Title: Distribution of metabolites across flowers, stems and leaves of Vitex negundo

Flowers, second-year stem segments and leaves were taken from the same field-grown Vitex negundo plants on one day in midsummer, so that each plant serves as its own comparison block. Extracts in cold methanol/acetonitrile/water were analysed by reversed-phase LC-MS/MS in positive ion mode. Compound names are putative library matches without authentic standards.

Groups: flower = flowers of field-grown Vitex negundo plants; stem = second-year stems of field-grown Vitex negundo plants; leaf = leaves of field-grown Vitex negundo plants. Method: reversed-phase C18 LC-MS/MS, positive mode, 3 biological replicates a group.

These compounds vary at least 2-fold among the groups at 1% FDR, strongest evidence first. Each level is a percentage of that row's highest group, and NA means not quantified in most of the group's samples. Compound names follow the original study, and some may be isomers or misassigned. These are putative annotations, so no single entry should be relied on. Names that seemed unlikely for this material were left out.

name,flower,stem,leaf
10-O-p-Coumaroyl iridoid glucoside,100,<1,<1
Lutein,<1,19,100
Arginine,2,100,3
Vitamin E,2,51,100
"6-Hydroxy-1-{[6-O-(4-hydroxybenzoyl)-beta-D-glucopyranosyl]oxy}-7-methylene-1,4a,5,6,7,7a-hexahydrocyclopenta[c]pyran-4-carboxylic acid",2,4,100
Trigonelline,59,2,100
Oleanolic acid,13,100,4
Astragalin,100,5,13
"4',5,7-Trihydroxy-3,6-dimethoxyflavone",36,7,100
Aspartic acid,100,36,5
"9,12,13-Trihydroxy-15-octadecenoic acid",100,84,6
Luteolin 7-glucoside,8,15,100
Proline,100,9,10
Loliolide,13,11,100
Isoquercitrin,11,12,100
Nicotinamide,13,12,100
3-O-p-Coumaroylquinic acid,100,15,12
Fructose,100,13,42
12-Hydroxyjasmonic acid,37,13,100
Stigmasterol,17,100,40
Adenosine,13,100,55
Chrysoeriol,14,100,37
Ursolic acid,100,39,23
LPC 18:3,84,15,100
LPC 18:1,23,31,100
5'-Methylthioadenosine,100,61,30
LPE 16:0,100,41,32
Betaine,68,100,31
Flavone C-dihexoside,25,100,77
MG 18:1,39,100,37
LPC 18:0,100,34,74
Glucose 6-phosphate,100,47,41
Di-p-coumaroylputrescine,40,100,39
Campesterol,30,100,32

Leaves hold the highest levels of chloroplast-associated lutein and tocopherol, together with flavonoid glycosides such as luteolin 7-glucoside and isoquercitrin, the hydroxybenzoyl iridoid glucoside and loliolide. Stems peak in arginine, oleanolic acid and the phytosterols stigmasterol and campesterol. Flowers are set apart by a p-coumaroyl iridoid glucoside that was essentially not detected in the other organs, along with astragalin, proline and aspartic acid.